## Sterol lipids in the pons of young and middle-aged female C57BL/6J mice

The pons was dissected from female C57BL/6J mice aged 6 weeks or 68 weeks. Sterols were extracted, hydrolysed, derivatized with picolinic acid and measured by liquid chromatography–ion mobility–tandem mass spectrometry. The pons is rich in myelinated tracts, and brain cholesterol is made locally for myelin. Campesterol and beta-sitosterol are plant sterols that mammals take up from the diet.

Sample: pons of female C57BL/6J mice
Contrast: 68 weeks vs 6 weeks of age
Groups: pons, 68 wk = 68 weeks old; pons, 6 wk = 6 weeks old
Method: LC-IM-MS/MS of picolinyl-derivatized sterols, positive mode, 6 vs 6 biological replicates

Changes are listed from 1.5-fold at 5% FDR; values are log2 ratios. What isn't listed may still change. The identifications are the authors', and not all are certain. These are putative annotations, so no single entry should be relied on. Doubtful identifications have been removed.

Of 14 compounds tested, 3 were higher and 4 lower in “pons, 68 wk” than in “pons, 6 wk”.

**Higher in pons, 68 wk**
Campesterol: +1.2, 6/6 agree; beta-Sitosterol: +1.1, 6/6 agree; 4beta-Hydroxycholesterol: +0.9, 6/6 agree.

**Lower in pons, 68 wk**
7-Dehydrocholesterol: -1.2, 6/6 agree; Lanosterol: -1.0, 6/6 agree; Zymosterol: -0.6, 6/6 agree; 24,25-Dihydrolanosterol: -0.6, 6/6 agree.

Several intermediates along the cholesterol synthesis route are lower in the older pons: lanosterol, 24,25-dihydrolanosterol, zymosterol and 7-dehydrocholesterol. This fits the slowdown of sterol synthesis after developmental myelination. The dietary plant sterols campesterol and beta-sitosterol and the oxysterol 4beta-hydroxycholesterol are higher in the older animals.